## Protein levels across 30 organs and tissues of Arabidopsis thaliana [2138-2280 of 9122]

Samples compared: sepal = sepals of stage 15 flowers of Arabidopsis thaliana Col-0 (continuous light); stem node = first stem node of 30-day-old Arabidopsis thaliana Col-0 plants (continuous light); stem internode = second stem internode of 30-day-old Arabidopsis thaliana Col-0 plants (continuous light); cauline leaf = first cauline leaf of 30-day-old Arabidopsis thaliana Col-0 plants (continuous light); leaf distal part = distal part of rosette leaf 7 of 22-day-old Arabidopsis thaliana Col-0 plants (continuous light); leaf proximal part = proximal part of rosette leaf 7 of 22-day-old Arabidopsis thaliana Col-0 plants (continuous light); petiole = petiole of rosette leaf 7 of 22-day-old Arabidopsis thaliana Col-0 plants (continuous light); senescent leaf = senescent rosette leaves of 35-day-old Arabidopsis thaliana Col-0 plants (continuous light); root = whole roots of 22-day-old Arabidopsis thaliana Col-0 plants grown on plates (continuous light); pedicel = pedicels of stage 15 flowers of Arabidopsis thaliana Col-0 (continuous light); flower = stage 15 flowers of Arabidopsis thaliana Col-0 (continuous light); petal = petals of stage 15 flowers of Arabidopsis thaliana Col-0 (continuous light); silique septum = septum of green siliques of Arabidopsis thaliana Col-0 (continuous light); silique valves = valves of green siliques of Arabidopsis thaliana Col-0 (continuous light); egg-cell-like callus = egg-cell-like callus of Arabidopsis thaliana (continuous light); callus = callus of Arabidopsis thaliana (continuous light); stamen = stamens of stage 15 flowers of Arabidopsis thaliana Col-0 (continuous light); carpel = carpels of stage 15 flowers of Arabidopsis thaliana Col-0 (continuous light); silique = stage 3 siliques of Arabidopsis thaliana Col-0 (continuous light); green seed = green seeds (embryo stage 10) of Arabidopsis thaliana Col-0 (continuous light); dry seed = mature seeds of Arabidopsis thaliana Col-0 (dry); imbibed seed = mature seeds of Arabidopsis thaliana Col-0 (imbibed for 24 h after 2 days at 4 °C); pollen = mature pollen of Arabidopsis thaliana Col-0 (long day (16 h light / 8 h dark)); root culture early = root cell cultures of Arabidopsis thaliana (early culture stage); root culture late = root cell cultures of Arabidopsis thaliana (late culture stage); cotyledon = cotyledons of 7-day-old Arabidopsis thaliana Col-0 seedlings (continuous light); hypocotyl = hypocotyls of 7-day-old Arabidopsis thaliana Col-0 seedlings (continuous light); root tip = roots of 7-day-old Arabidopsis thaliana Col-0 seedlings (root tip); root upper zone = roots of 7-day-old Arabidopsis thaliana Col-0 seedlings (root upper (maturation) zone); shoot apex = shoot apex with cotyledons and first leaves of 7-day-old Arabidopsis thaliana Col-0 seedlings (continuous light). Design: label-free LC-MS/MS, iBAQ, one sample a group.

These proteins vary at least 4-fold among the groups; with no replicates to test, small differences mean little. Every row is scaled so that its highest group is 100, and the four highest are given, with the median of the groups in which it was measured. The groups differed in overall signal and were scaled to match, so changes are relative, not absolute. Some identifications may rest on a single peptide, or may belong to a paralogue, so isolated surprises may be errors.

| symbol | description | levels |
| --- | --- | --- |
| BGAL8 | Beta-galactosidase 8 | sepal (100), silique septum (91), stamen (60), silique valves (57), median of 30 (14) |
| HCF101 | Fe-S cluster assembly factor HCF101, chloroplastic | cotyledon (100), leaf distal part (65), shoot apex (64), leaf proximal part (55), median of 30 (5) |
| ACS | Acetyl-coenzyme A synthetase, chloroplastic/glyoxysomal | stamen (100), silique septum (82), pollen (78), petiole (63), median of 30 (28) |
| At1g72880 | AT1G72880 protein | pollen (100), stamen (28), petal (16), cotyledon (13), median of 30 (7) |
| At4g21105 | Cytochrome-c oxidase/ electron carrier | leaf proximal part (100), pollen (96), imbibed seed (84), stem internode (71), median of 30 (23) |
| CYSTM7 | Protein CYSTEINE-RICH TRANSMEMBRANE MODULE 7 | dry seed (100), imbibed seed (67), green seed (35), senescent leaf (<1), median of 5 (35) |
| AGM1 | Arabinogalactan O-methyltransferase 1 | pollen (100), stamen (21), sepal (12), petal (11), median of 30 (5) |
| At2g42690 | Phospholipase A1-IIdelta | cauline leaf (100), leaf proximal part (83), leaf distal part (68), cotyledon (67), median of 30 (8) |
| ACLA-3 | ATP-citrate synthase alpha chain protein 3 | imbibed seed (100), stem internode (96), dry seed (92), stem node (85), median of 30 (58) |
| UGT74C1 | UDP-glycosyltransferase 74C1 | silique septum (100), hypocotyl (74), petiole (63), cauline leaf (35), median of 30 (7) |
| PGI1 | Glucose-6-phosphate isomerase 1, chloroplastic | cotyledon (100), green seed (86), imbibed seed (78), silique valves (76), median of 30 (54) |
| RBP45A | Polyadenylate-binding protein RBP45A | root culture early (100), egg-cell-like callus (86), root tip (73), callus (61), median of 30 (29) |
| RHM1 | Trifunctional UDP-glucose 4,6-dehydratase/UDP-4-keto-6-deoxy-D-glucose 3,5-epimerase/UDP-4-keto-L-rhamnose-reductase RHM1 | pollen (100), root tip (100), leaf distal part (73), silique (70), median of 30 (41) |
| TIR | Toll/interleukin-1 receptor-like protein | sepal (100), leaf proximal part (97), stamen (94), root upper zone (88), median of 26 (6) |
| At5g45920 | GDSL esterase/lipase At5g45920 | silique septum (100), dry seed (11), imbibed seed (7), root tip (7), median of 28 (<1) |
| SBE2.2 | 1,4-alpha-glucan-branching enzyme 2-2, chloroplastic/amyloplastic | cotyledon (100), shoot apex (48), cauline leaf (43), leaf distal part (42), median of 30 (14) |
| RPL19B | Large ribosomal subunit protein eL19z | pollen (100), root tip (83), root culture early (71), root upper zone (67), median of 30 (20) |
| At5g42765 | Uncharacterized protein | cauline leaf (100), cotyledon (58), leaf proximal part (56), leaf distal part (50), median of 27 (14) |
| CRRSP29 | Cysteine-rich repeat secretory protein 29 | pollen (100), stamen (17), petal (3), flower (2), median of 13 (<1) |
| LTPG16 | Non-specific lipid transfer protein GPI-anchored 16 | dry seed (100), green seed (66), imbibed seed (64), root (10), median of 10 (5) |
| At1g33600 | Leucine-rich repeat (LRR) family protein | senescent leaf (100), silique valves (48), leaf proximal part (36), silique septum (32), median of 30 (3) |
| At5g17000 | 2-alkenal reductase [NAD(P)(+)] | pollen (100), senescent leaf (85), root culture late (77), silique valves (77), median of 30 (31) |
| At1g19320 | Pathogenesis-related thaumatin superfamily protein | green seed (100), dry seed (28), imbibed seed (16), silique septum (3), median of 18 (<1) |
| JGB | Protein JINGUBANG | pollen (100), stamen (15), flower (2), petal (2), median of 17 (<1) |
| RPP3A | Large ribosomal subunit protein P3z | root culture early (100), cotyledon (90), shoot apex (86), root tip (64), median of 30 (24) |
| EXPB3 | Expansin-B3 | silique septum (100), root upper zone (80), hypocotyl (58), root (34), median of 30 (4) |
| RPL27C | Large ribosomal subunit protein eL27x | pollen (100), pedicel (99), root tip (79), shoot apex (79), median of 30 (44) |
| At1g09870 | Multiple inositol polyphosphate phosphatase 1 | pollen (100), green seed (34), stamen (26), root culture early (23), median of 30 (14) |
| GSTU17 | Glutathione S-transferase U17 | petal (100), pedicel (62), cotyledon (52), sepal (36), median of 30 (14) |
| At5g22880 | Histone H2B.10 | dry seed (100), silique (70), green seed (58), root culture early (52), median of 30 (20) |
| BETAB-AD | Beta-adaptin-like protein B | pollen (100), stem internode (46), leaf distal part (43), stem node (42), median of 30 (29) |
| AT3G52230 |  | dry seed (100), leaf distal part (81), imbibed seed (64), leaf proximal part (62), median of 30 (22) |
| PYD3 | Beta-ureidopropionase | imbibed seed (100), silique septum (77), dry seed (70), senescent leaf (69), median of 30 (38) |
| HP30-2 | Chloroplastic import inner membrane translocase subunit HP30-2 | cotyledon (100), egg-cell-like callus (96), pedicel (83), shoot apex (79), median of 30 (36) |
| At2g45300 | 3-phosphoshikimate 1-carboxyvinyltransferase, chloroplastic | stem node (100), stem internode (91), root culture late (86), cotyledon (65), median of 30 (46) |
| GASA3 | Gibberellin-regulated protein 3 | dry seed (100), green seed (12), root upper zone (2), hypocotyl (<1), median of 9 (<1) |
| AGD5 | ADP-ribosylation factor GTPase-activating protein AGD5 | imbibed seed (100), dry seed (83), pollen (39), green seed (36), median of 30 (16) |
| MES4 | Methylesterase 4 | imbibed seed (100), dry seed (64), green seed (29), silique septum (3), median of 26 (<1) |
| AT2G28420 |  | dry seed (100), imbibed seed (24), green seed (<1), pollen (<1), median of 5 (<1) |
| HVA22B | HVA22-like protein b | dry seed (100), imbibed seed (44), green seed (12), root culture late (<1), median of 10 (<1) |
| AIG2LB | AIG2-like protein B | dry seed (100), silique septum (54), pedicel (37), root culture late (33), median of 30 (19) |
| YKT61 | VAMP-like protein YKT61 | pollen (100), stem internode (33), stamen (33), green seed (32), median of 30 (21) |
| At5g63240 | X8 domain-containing protein | green seed (100), dry seed (20), imbibed seed (13), silique valves (5), median of 16 (<1) |
| KDSA1 | 2-dehydro-3-deoxyphosphooctonate aldolase 1 | pollen (100), stamen (48), leaf proximal part (43), pedicel (42), median of 30 (29) |
| SNAP30 | Putative SNAP25 homologous protein SNAP30 | pollen (100), stamen (6), flower (2), petal (<1), median of 18 (<1) |
| XTH31 | Xyloglucan endotransglucosylase/hydrolase protein 31 | hypocotyl (100), root upper zone (84), root tip (32), root (16), median of 24 (<1) |
| DGK2 | Diacylglycerol kinase 2 | cauline leaf (100), shoot apex (73), pollen (3), root culture late (<1), median of 25 (<1) |
| AHB2 | Anaerobic nitrite reductase AHB2 | leaf proximal part (100), cotyledon (95), leaf distal part (83), cauline leaf (67), median of 30 (3) |
| SECA1 | Protein translocase subunit SECA1, chloroplastic | cotyledon (100), leaf proximal part (67), leaf distal part (62), shoot apex (58), median of 30 (8) |
| PPD4 | PsbP domain-containing protein 4, chloroplastic | dry seed (100), senescent leaf (91), imbibed seed (80), cauline leaf (64), median of 30 (12) |
| PFK2 | ATP-dependent 6-phosphofructokinase 2 | imbibed seed (100), dry seed (99), green seed (19), senescent leaf (5), median of 30 (1) |
| RALFL25 | Protein RALF-like 25 | pollen (100), stamen (41), flower (4), carpel (2), median of 12 (<1) |
| RRF | Ribosome-recycling factor, chloroplastic | pedicel (100), silique valves (90), leaf distal part (78), cotyledon (78), median of 30 (22) |
| CYP75B1 | Flavonoid 3'-monooxygenase | green seed (100), petal (55), silique (21), imbibed seed (14), median of 30 (2) |
| At2g44210 | At2g44210/F4I1.2 | senescent leaf (100), cauline leaf (84), cotyledon (50), leaf proximal part (50), median of 29 (14) |
| CLPR4 | ATP-dependent Clp protease proteolytic subunit-related protein 4, chloroplastic | cauline leaf (100), cotyledon (88), sepal (68), shoot apex (61), median of 30 (18) |
| NAD-ME2 | NAD-dependent malic enzyme 2, mitochondrial | senescent leaf (100), cauline leaf (88), leaf proximal part (70), silique valves (65), median of 30 (43) |
| CYP96A15 | Alkane hydroxylase MAH1 | pedicel (100), silique (35), carpel (25), flower (17), median of 30 (<1) |
| rpl32 | Large ribosomal subunit protein bL32c | leaf distal part (100), cotyledon (85), shoot apex (73), pedicel (60), median of 24 (8) |
| EULS3 | Ricin B-like lectin EULS3 | silique valves (100), senescent leaf (72), stem node (44), silique septum (40), median of 30 (14) |
| At2g03510 | Expressed protein | green seed (100), pollen (75), root culture early (73), root culture late (68), median of 30 (35) |
| DRP1B | Phragmoplastin DRP1B | pollen (100), stamen (17), stem node (12), silique valves (9), median of 30 (2) |
| DHDPS1 | 4-hydroxy-tetrahydrodipicolinate synthase 1, chloroplastic | dry seed (100), root culture late (27), egg-cell-like callus (16), root culture early (14), median of 30 (5) |
| AT1G19140 |  | dry seed (100), pollen (80), imbibed seed (60), green seed (23), median of 30 (9) |
| At1g13570 | F-box/FBD/LRR-repeat protein At1g13570 | stem node (100), silique valves (75), cauline leaf (51), stem internode (44), median of 29 (4) |
| ARP2 | Large ribosomal subunit protein uL3y | pollen (100), root tip (38), root upper zone (33), shoot apex (31), median of 30 (8) |
| MIC60 | MICOS complex subunit MIC60, mitochondrial | pollen (100), callus (41), senescent leaf (36), root culture early (36), median of 30 (26) |
| MSR1 | Protein MANNAN SYNTHESIS-RELATED 1 | stem node (100), stem internode (94), green seed (54), petiole (44), median of 30 (17) |
| UGT79B3 | UDP-glycosyltransferase 79B3 | petal (100), petiole (24), senescent leaf (21), leaf distal part (18), median of 30 (8) |
| At1g80170 | Probable polygalacturonase At1g80170 | stem node (100), stem internode (99), silique septum (9), silique valves (7), median of 30 (1) |
| At2g46540 | At2g46540/F11C10.23 | pollen (100), root upper zone (72), dry seed (56), root culture early (55), median of 30 (29) |
| NUCL1 | Nucleolin 1 | root culture early (100), callus (79), root tip (78), root culture late (71), median of 30 (29) |
| At5g14450 | GDSL esterase/lipase At5g14450 | dry seed (100), imbibed seed (61), green seed (33), hypocotyl (22), median of 30 (3) |
| CURT1C | Protein CURVATURE THYLAKOID 1C, chloroplastic | cotyledon (100), cauline leaf (50), leaf proximal part (43), sepal (43), median of 25 (13) |
| HISN1A | ATP phosphoribosyltransferase 1, chloroplastic | cotyledon (100), shoot apex (89), leaf distal part (82), root culture early (57), median of 30 (12) |
| At5g14590 | Isocitrate dehydrogenase [NADP], chloroplastic/mitochondrial | root culture late (100), pollen (80), senescent leaf (64), root culture early (58), median of 30 (38) |
| ABCI20 | ABC transporter I family member 20 | pollen (100), root tip (50), root upper zone (45), root (26), median of 30 (4) |
| At5g57040 | VOC domain-containing protein | cotyledon (100), leaf distal part (49), cauline leaf (46), leaf proximal part (44), median of 30 (4) |
| PIP2-6 | Probable aquaporin PIP2-6 | silique septum (100), cauline leaf (99), leaf proximal part (86), silique valves (83), median of 27 (35) |
| At1g70820 | phosphoglucomutase (alpha-D-glucose-1,6-bisphosphate-dependent) | cauline leaf (100), leaf proximal part (99), cotyledon (85), leaf distal part (70), median of 30 (8) |
| RPN7 | 26S proteasome non-ATPase regulatory subunit 6 homolog | egg-cell-like callus (100), root culture late (84), imbibed seed (65), sepal (55), median of 30 (30) |
| TDX | TPR repeat-containing thioredoxin TDX | root culture late (100), root culture early (36), dry seed (34), silique septum (24), median of 30 (10) |
| At4g40100 | Putative GEM-like protein 3 | pollen (100), stamen (13), petal (2), flower (2), median of 14 (<1) |
| PDIL1-3 | Protein disulfide isomerase-like 1-3 | root tip (100), root upper zone (84), root (54), green seed (36), median of 30 (19) |
| At4g17830 | Acetylornithine deacetylase | pollen (100), imbibed seed (94), silique valves (85), senescent leaf (83), median of 30 (37) |
| PPC3 | Phosphoenolpyruvate carboxylase 3 | pollen (100), root tip (61), root (49), root upper zone (42), median of 30 (2) |
| CHI | Endochitinase CHI | cauline leaf (100), senescent leaf (88), leaf proximal part (26), callus (11), median of 27 (3) |
| GGAT2 | Glutamate--glyoxylate aminotransferase 2 | imbibed seed (100), dry seed (81), petiole (73), sepal (53), median of 30 (9) |
| GRXS16 | Bifunctional monothiol glutaredoxin-S16, chloroplastic | cotyledon (100), cauline leaf (95), leaf proximal part (94), shoot apex (77), median of 30 (17) |
| At1g47710 | Serpin-ZX | imbibed seed (100), dry seed (77), callus (52), root culture late (50), median of 30 (28) |
| At5g64460 | Phosphoglycerate mutase-like protein 1 | leaf proximal part (100), cotyledon (95), leaf distal part (92), shoot apex (59), median of 30 (21) |
| At3g53065 | SUEL-type lectin domain-containing protein | pollen (100), stamen (22), flower (5), petal (4), median of 22 (<1) |
| UBP13 | Ubiquitin C-terminal hydrolase 13 | pollen (100), imbibed seed (58), green seed (50), dry seed (47), median of 30 (34) |
| KAT1 | 3-ketoacyl-CoA thiolase 1, peroxisomal | pollen (100), green seed (44), imbibed seed (30), dry seed (25), median of 30 (9) |
| LKHA4 | Leucine aminopeptidase | imbibed seed (100), root culture late (88), dry seed (86), root culture early (76), median of 30 (34) |
| At3g26380 | Alpha-galactosidase | dry seed (100), imbibed seed (89), green seed (33), senescent leaf (31), median of 30 (7) |
| At3g24360 | 3-hydroxyisobutyryl-CoA hydrolase-like protein 4, mitochondrial | pollen (100), stamen (25), petal (7), flower (6), median of 29 (1) |
| BXL7 | Probable beta-D-xylosidase 7 | hypocotyl (100), silique septum (93), callus (84), stem node (77), median of 30 (32) |
| At5g14260 | Uncharacterized protein At5g14260 | cotyledon (100), shoot apex (77), cauline leaf (62), leaf distal part (60), median of 30 (9) |
| PSAE2 | Photosystem I reaction center subunit IV B, chloroplastic | cotyledon (100), leaf proximal part (62), leaf distal part (62), cauline leaf (42), median of 24 (11) |
| At4g13180 | Uncharacterized protein | root upper zone (100), callus (70), root (65), root tip (65), median of 30 (7) |
| SCY1 | Preprotein translocase subunit SCY1, chloroplastic | cotyledon (100), leaf proximal part (59), cauline leaf (40), shoot apex (39), median of 29 (6) |
| SOT16 | Cytosolic sulfotransferase 16 | silique septum (100), hypocotyl (87), petiole (87), leaf proximal part (61), median of 30 (27) |
| At5g19370 | Rhodanese-like/PpiC domain-containing protein 12, chloroplastic | cotyledon (100), cauline leaf (91), shoot apex (77), leaf distal part (75), median of 30 (18) |
| FAP3 | Fatty-acid-binding protein 3, chloroplastic | green seed (100), leaf proximal part (74), leaf distal part (38), dry seed (38), median of 30 (9) |
| TOC33 | Translocase of chloroplast 33, chloroplastic | leaf proximal part (100), cotyledon (100), shoot apex (98), leaf distal part (71), median of 30 (15) |
| AT5G54760 |  | dry seed (100), leaf proximal part (98), pollen (87), silique septum (83), median of 30 (33) |
| ERD7 | Protein EARLY-RESPONSIVE TO DEHYDRATION 7, chloroplastic | imbibed seed (100), dry seed (65), senescent leaf (49), sepal (42), median of 30 (23) |
| PGR5 | Protein PROTON GRADIENT REGULATION 5, chloroplastic | silique septum (100), leaf proximal part (74), cauline leaf (53), silique valves (49), median of 27 (8) |
| At4g15750 | (thale cress) hypothetical protein | green seed (100), silique (94), imbibed seed (15), dry seed (14), median of 17 (<1) |
| MTACP2 | Acyl carrier protein 2, mitochondrial | imbibed seed (100), dry seed (93), pollen (88), egg-cell-like callus (74), median of 30 (34) |
| UGT74F2 | UDP-glycosyltransferase 74F2 | silique valves (100), imbibed seed (64), root upper zone (63), silique septum (51), median of 29 (8) |
| IRX12 | Laccase-4 | stem internode (100), stem node (80), stamen (56), silique valves (54), median of 30 (2) |
| At1g12230 | transaldolase | green seed (100), petal (62), petiole (60), root culture late (55), median of 30 (22) |
| ADF12 | Actin-depolymerizing factor 12 | pollen (100), stamen (14), flower (6), sepal (2), median of 14 (<1) |
| MSBP1 | Membrane steroid-binding protein 1 | root culture late (100), dry seed (98), green seed (90), petal (77), median of 30 (53) |
| NQR |  | pollen (100), imbibed seed (52), stamen (49), green seed (47), median of 30 (17) |
| INVH | Probable alkaline/neutral invertase A, chloroplastic | pollen (100), stamen (13), flower (3), sepal (3), median of 30 (<1) |
| SEC23B | Protein transport protein SEC23 B | pollen (100), stamen (39), root upper zone (24), root tip (21), median of 30 (13) |
| At1g79640 | Protein kinase superfamily protein | pollen (100), stamen (14), leaf proximal part (14), petiole (6), median of 28 (<1) |
| ACCT1 | Acetyl-CoA acetyltransferase 1 | dry seed (100), silique septum (95), imbibed seed (82), green seed (53), median of 30 (8) |
| At2g05580 | Uncharacterized protein | dry seed (100), imbibed seed (89), green seed (47), root (<1), median of 11 (<1) |
| HHL1 | Protein HHL1, chloroplastic | cotyledon (100), leaf distal part (78), cauline leaf (71), shoot apex (65), median of 30 (8) |
| At1g06550 | 3-hydroxyisobutyryl-CoA hydrolase-like protein 5 | petal (100), green seed (92), stem internode (84), stem node (72), median of 30 (32) |
| CYP19-4 | Peptidyl-prolyl cis-trans isomerase CYP19-4 | root culture late (100), green seed (83), stem internode (77), senescent leaf (77), median of 30 (48) |
| NAD-ME1 | NAD-dependent malic enzyme 1, mitochondrial | senescent leaf (100), cauline leaf (79), leaf proximal part (74), stem node (59), median of 30 (34) |
| TIF3H1 | Eukaryotic translation initiation factor 3 subunit H | pollen (100), root culture early (73), egg-cell-like callus (56), root tip (52), median of 30 (30) |
| CLPR3 | ATP-dependent Clp protease proteolytic subunit-related protein 3, chloroplastic | cotyledon (100), cauline leaf (94), leaf distal part (66), shoot apex (66), median of 30 (22) |
| At4g04360 | Transmembrane protein, putative (DUF1068) | pollen (100), stamen (10), flower (2), petal (<1), median of 18 (<1) |
| At4g13780 | Methionine--tRNA ligase, cytoplasmic | pollen (100), egg-cell-like callus (88), root culture early (73), root upper zone (47), median of 30 (34) |
| IGMT4 | Indole glucosinolate O-methyltransferase 4 | cotyledon (100), leaf proximal part (89), leaf distal part (73), shoot apex (58), median of 30 (<1) |
| VHA-d2 | V-type proton ATPase subunit d2 | silique valves (100), senescent leaf (91), pollen (85), cauline leaf (81), median of 30 (48) |
| DJ1F | DJ-1 protein homolog F | silique septum (100), hypocotyl (73), petiole (57), cauline leaf (55), median of 30 (6) |
| PLC2 | Phosphoinositide phospholipase C 2 | imbibed seed (100), silique valves (92), dry seed (76), stem internode (52), median of 30 (28) |
| AT2G04039 |  | cotyledon (100), cauline leaf (63), shoot apex (45), leaf distal part (43), median of 22 (10) |
| At1g21065 | Uncharacterized protein At1g21065 | leaf proximal part (100), cotyledon (43), senescent leaf (42), dry seed (32), median of 30 (11) |
| At2g20560 | J domain-containing protein | dry seed (100), imbibed seed (95), pollen (10), root culture early (10), median of 30 (5) |
| ATTI2 | Defensin-like protein 193 | green seed (100), pollen (57), dry seed (41), imbibed seed (23), median of 24 (3) |
| CHLH | Magnesium-chelatase subunit ChlH, chloroplastic | cotyledon (100), leaf distal part (82), shoot apex (76), leaf proximal part (69), median of 30 (4) |
| PME6 | Probable pectinesterase/pectinesterase inhibitor 6 | green seed (100), dry seed (30), imbibed seed (27), stamen (8), median of 29 (<1) |
| At1g69460 | Transmembrane emp24 domain-containing protein p24delta10 | pollen (100), dry seed (94), imbibed seed (85), green seed (62), median of 30 (18) |
| HCC1 | Protein SCO1 homolog 1, mitochondrial | imbibed seed (100), dry seed (32), pollen (15), callus (11), median of 30 (5) |
| ARGAH1 | Arginase 1, mitochondrial | senescent leaf (100), silique valves (81), sepal (60), silique septum (51), median of 30 (12) |